**Flavonoids detected in flowers of the daylily Hemerocallis citrina**

Hemerocallis citrina flowers, the part eaten as a vegetable in China, were collected from field-grown plants of the cultivar Datonghuanghua. Material pooled from fifteen plants was freeze-dried and extracted in aqueous methanol, and flavonoids were profiled by widely targeted LC-MS/MS with library-based identification.

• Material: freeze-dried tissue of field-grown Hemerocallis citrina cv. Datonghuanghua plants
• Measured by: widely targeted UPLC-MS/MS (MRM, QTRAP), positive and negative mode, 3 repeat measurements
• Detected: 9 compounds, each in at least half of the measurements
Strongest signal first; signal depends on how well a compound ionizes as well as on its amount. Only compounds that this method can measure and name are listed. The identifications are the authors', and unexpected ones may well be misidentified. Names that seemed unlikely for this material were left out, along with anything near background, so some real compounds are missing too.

• Kaempferol 3-O-rutinoside
• Luteolin 7-glucoside
• Isorhamnetin
• Kaempferol
• Isoquercitrin (tentative)
• Isoorientin
• Apigenin 7-glucoside
• Luteolin
• Apigenin

Two glycosides dominate the flower list: kaempferol 3-O-rutinoside (nicotiflorin) and luteolin 7-glucoside. Free aglycones such as isorhamnetin, kaempferol, luteolin and apigenin sit well below these glycosides. Sugar-position assignments from library matching may not distinguish isomers. The three replicates are repeat extractions of one pooled sample, so variation between plants is not captured.